# Positive-mode LC–MS metabolites of Salix songarica flowers from Shihezi

Flowers of the willow Salix songarica, collected at Shihezi in Xinjiang, China, were frozen, extracted with aqueous methanol and analysed by untargeted reversed-phase LC–MS in positive ionization mode. Positive mode favours nitrogen-containing compounds such as amino acids, nucleosides and choline derivatives. Compounds were annotated by spectral library matching.

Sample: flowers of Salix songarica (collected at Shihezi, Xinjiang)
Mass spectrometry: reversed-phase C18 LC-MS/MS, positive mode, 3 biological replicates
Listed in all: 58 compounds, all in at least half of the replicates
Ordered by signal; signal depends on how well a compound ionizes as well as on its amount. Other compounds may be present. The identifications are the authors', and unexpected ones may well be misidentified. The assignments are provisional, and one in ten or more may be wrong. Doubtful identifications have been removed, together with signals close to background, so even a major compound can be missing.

Epicatechin
Choline
Glutamic acid
Apigenin
Adenosine
Pantothenic acid
9,10,13-TriHODE
Adenine
Tryptophan
Quercetin
Isoleucine
Phosphocholine
Eriodictyol
Glutamine
Pyroglutamic acid
Pipecolic acid
Taxifolin
Quinic acid
Nicotianamine
Asparagine
2-Oxoglutaric acid
LPC 18:2
Gentisic acid
Aspartic acid
Nicotinamide
LPC 18:3
Pyridoxine
Malic acid
LPC 16:0
Ascorbic acid
Isorhamnetin
Hydroxyproline
12,13-EpOME
Histidine
Asp-Glu
Indole-3-carboxaldehyde
Xanthine
Shikimic acid
MGDG 18:3_18:3
LPE 18:3
Cytidine
Indole-3-carboxylic acid
NAD+
Chlorogenic acid
9,10,11-Trihydroxy-12-octadecenoic acid
MG 16:0
Serine
AMP
Phytosphingosine
9-HOTrE
Gluconic acid
DGDG 16:0_18:3
Asp-Phe
Abscisic acid
Ala-Lys
Inosine
Stigmasterol
Ala-Tyr

Epicatechin and choline stand well above the rest, followed by glutamic acid, the flavone apigenin, adenosine and pantothenic acid. Several free amino acids and amides, including glutamine and asparagine, appear alongside further flavonoids such as quercetin, eriodictyol and taxifolin. Nicotianamine, a plant metal chelator, is also detected.